# Arginine-pathway and related amino acids detected in Corynebacterium glutamicum type strain ATCC 13032

Cells of the Corynebacterium glutamicum type strain ATCC 13032 were grown in CGXII glucose minimal medium to mid-exponential phase, then freeze-dried and extracted with aqueous methanol. The extracts were analysed by aqueous normal phase LC-MS in positive mode. An extract of uniformly 13C-labelled C. glutamicum biomass was added as an internal standard, and each metabolite was quantified against its own labelled counterpart. C. glutamicum is the industrial workhorse for amino acid production and makes arginine from glutamate through N-acetylglutamate, ornithine, citrulline and argininosuccinate.

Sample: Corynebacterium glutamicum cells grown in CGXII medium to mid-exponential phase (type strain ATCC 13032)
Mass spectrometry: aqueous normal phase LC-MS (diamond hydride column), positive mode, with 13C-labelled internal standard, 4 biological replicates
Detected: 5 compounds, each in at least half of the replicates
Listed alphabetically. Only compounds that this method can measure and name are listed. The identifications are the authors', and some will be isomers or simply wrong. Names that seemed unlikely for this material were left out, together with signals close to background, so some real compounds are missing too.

Arginine
Argininosuccinic acid	seen in 3 of 4
Citrulline
Glutamic acid
Lysine

The compounds listed are mostly substrates and intermediates of arginine biosynthesis (glutamate, citrulline, argininosuccinate and arginine), plus lysine. Each value is expressed relative to the matching 13C-labelled compound in a standard made from a different strain, so the numbers cannot be used to compare amounts between different compounds.